== Small molecules in blood plasma of sedentary C57BL/6 mice (negative ion mode) ==

Plasma was collected from C57BL/6 mice kept in cages without a running wheel for one week. They served as the sedentary controls in a study of how exercise boosts type-I interferon production in the liver. Small molecules were extracted with cold acetonitrile and profiled by untargeted reverse-phase liquid chromatography with tandem mass spectrometry in negative ion mode.

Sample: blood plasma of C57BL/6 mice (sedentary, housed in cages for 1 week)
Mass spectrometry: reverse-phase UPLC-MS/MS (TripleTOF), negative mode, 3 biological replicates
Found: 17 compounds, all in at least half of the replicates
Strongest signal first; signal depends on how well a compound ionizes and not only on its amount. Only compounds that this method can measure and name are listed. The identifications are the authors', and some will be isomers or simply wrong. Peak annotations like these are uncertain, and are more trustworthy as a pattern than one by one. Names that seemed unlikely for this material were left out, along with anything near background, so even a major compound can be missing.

1. Palmitic acid
2. Oleic acid
3. Linoleic acid
4. Stearic acid
5. Docosahexaenoic acid
6. Myristic acid
7. Proline
8. 3-Hydroxybutyric acid
9. 3-Hydroxy-3-methylglutaric acid
10. Glutamine
11. Indole-3-propionic acid
12. Pentadecanoic acid
13. Phenylalanine
14. Taurine
15. Threonine
16. Indoxyl sulfate
17. Cytidine

Free long-chain fatty acids lead the list, with palmitic, oleic and linoleic acid on top, followed by stearic and docosahexaenoic acid; carboxylic acids ionize readily in negative mode, so signal strength does not translate directly into concentration. The ketone body 3-hydroxybutyric acid, which the study links to exercise-induced changes in the liver, is detected at baseline. Indole-3-propionic acid and indoxyl sulfate come from gut-microbial breakdown of tryptophan.